# Colonic content metabolites of mice fed DHA or EPA under different antibiotic regimens

Mice received dietary DHA or EPA, two omega-3 fatty acids, either alone or together with an antibiotic: ampicillin (a broad-spectrum beta-lactam), vancomycin (mainly against Gram-positive bacteria), metronidazole (against anaerobes), neomycin (a poorly absorbed aminoglycoside), or a combined antibiotic regimen. Colonic contents were then profiled by untargeted LC-MS. Each antibiotic depletes a different part of the gut microbiota, so comparing the groups shows which luminal metabolites depend on which bacteria.

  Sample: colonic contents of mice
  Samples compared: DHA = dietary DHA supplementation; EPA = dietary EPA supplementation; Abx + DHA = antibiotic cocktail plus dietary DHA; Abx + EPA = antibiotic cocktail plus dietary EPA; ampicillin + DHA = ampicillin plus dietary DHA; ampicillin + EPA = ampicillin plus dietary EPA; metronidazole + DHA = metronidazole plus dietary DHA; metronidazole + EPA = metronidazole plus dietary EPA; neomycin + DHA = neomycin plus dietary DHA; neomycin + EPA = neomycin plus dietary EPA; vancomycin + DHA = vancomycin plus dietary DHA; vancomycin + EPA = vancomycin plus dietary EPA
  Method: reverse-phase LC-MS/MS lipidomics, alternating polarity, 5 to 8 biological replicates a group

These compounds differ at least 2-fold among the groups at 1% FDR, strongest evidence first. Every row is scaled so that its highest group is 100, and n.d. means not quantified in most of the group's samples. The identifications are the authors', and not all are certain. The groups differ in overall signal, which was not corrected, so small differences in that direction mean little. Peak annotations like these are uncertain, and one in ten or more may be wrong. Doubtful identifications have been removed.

metabolite	DHA	EPA	Abx + DHA	Abx + EPA	ampicillin + DHA	ampicillin + EPA	metronidazole + DHA	metronidazole + EPA	neomycin + DHA	neomycin + EPA	vancomycin + DHA	vancomycin + EPA
Deoxycholic acid	66	100	<1	<1	<1	<1	24	17	26	18	<1	<1
Adrenic acid	36	100	2	1	<1	<1	<1	<1	3	2	1	<1
Adenine	100	54	5	4	12	5	65	47	36	22	5	2
Daidzein	2	1	32	34	63	50	3	2	25	29	100	69
beta-Muricholic acid	19	19	<1	<1	24	5	82	20	67	32	100	56
Adenosine	74	85	7	8	32	15	17	27	100	59	5	5
Genistein	3	3	19	18	21	29	31	15	8	5	100	89
Uracil	61	100	7	11	25	20	56	48	74	46	23	15
Hypoxanthine	86	100	8	11	42	28	55	66	67	48	27	13
Deoxyadenosine	85	100	8	8	14	12	50	50	68	40	8	6
3-Hydroxyphenylpropanoic acid	55	28	7	8	9	13	64	100	6	11	3	9
Stearoyl ethanolamide	52	100	28	25	23	25	20	24	62	41	31	17
Cholic acid	27	19	4	4	48	11	14	19	12	19	100	70
Thymine	44	100	12	11	21	25	43	46	43	14	46	25
Dihomo-gamma-linolenic acid	48	88	68	64	35	19	31	30	100	96	46	38
4-Pyridoxic acid	56	70	21	23	40	35	37	53	100	78	31	22
Arachidonic acid	35	78	100	89	33	26	51	47	62	50	68	49
Sphingosine	47	95	99	81	31	53	30	50	48	48	100	66
Thiamine	22	100	29	32	47	47	25	31	41	35	16	10
Indole-3-carboxaldehyde	100	83	25	24	29	29	51	74	43	27	51	21
Bilirubin	11	18	17	34	100	54	7	31	45	34	100	5
EPA	44	75	100	87	49	36	63	65	99	65	81	42
Linoleic acid	46	59	74	57	46	40	49	36	100	62	49	33
alpha-Tocopherol	65	70	100	86	43	51	49	61	75	74	72	48
Palmitic acid	61	55	63	56	100	52	72	53	77	68	58	45
Isoleucine	65	56	59	51	75	100	36	38	33	38	76	56
Urocanic acid	31	50	75	75	40	48	31	42	100	88	42	32

Deoxycholic acid, which is made only by gut bacteria, is close to undetectable with the combined regimen, ampicillin or vancomycin, and only partly reduced with metronidazole or neomycin. The soy isoflavones daidzein and genistein follow the opposite pattern, which fits a loss of bacterial breakdown of isoflavones. Nucleobases such as adenine, uracil and hypoxanthine peak in a group without antibiotics and are much lower with the combined regimen.